## 2',3'-Cyclic UMP

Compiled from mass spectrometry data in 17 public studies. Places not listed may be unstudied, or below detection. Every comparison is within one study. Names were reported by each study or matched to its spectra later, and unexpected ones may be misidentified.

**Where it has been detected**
* feces (Homo sapiens)  2 studies
* whole body (Drosophila melanogaster)  1 study
* head (Drosophila melanogaster)  1 study
* feces (Felis catus)  1 study
* skin (Homo sapiens)  1 study
* patient-derived xenograft tumor (Homo sapiens with Mus musculus)  1 study
* breast tumor (Homo sapiens)  1 study
* leukocytes (Homo sapiens)  1 study
* pancreas (Homo sapiens)  1 study
* ISE6 cells (Ixodes scapularis)  1 study
* ISE6 cells (Ixodes scapularis with Anaplasma phagocytophilum)  1 study
* ISE6 cells (Ixodes scapularis with Borrelia burgdorferi)  1 study
* ISE6 cells (Ixodes scapularis with Rickettsia buchneri)  1 study
* seed (Medicago truncatula)  1 study
* cecal contents (Mus musculus)  1 study
* prostate (Mus musculus)  1 study
* liver (Mus musculus)  1 study
* feces (Mus musculus)  1 study
* cecal content (Rattus norvegicus)  1 study
* cultured cells (Saccharomyces cerevisiae)  1 study

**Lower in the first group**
* feces of female C57BL/6J mice | antibiotic treatment vs untreated | quantified only in control (n=8)
* pancreatic tissue from patients with pancreatic ductal adenocarcinoma | PDAC tumor vs non-tumor pancreatic tissue | 1.6× (n=33)
* dorsolateral prostate lobes of 24-week-old FVB mice | Hi-MYC vs wild type, both on control diet | 67× (n=6)
* skin biopsies from the lower leg of older human adults | acute wound edge day 1 vs unwounded skin | 1.7× (n=13)
* skin biopsies from the lower leg of older human adults | acute wound edge day 7 vs unwounded skin | 1.6× (n=13)